**Stercobilinogen**

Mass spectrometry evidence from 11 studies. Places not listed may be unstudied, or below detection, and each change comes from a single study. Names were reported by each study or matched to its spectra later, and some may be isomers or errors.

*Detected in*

feces (Mus musculus) [6 studies]
feces (Homo sapiens) [4 studies]
feces (Mus musculus with Rhizopus microsporus) [1 study]
cecal contents (Rattus norvegicus) [1 study]

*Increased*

L-NAME/high-salt hypertension vs normal control — colonic feces of mice — 8-fold (n=6)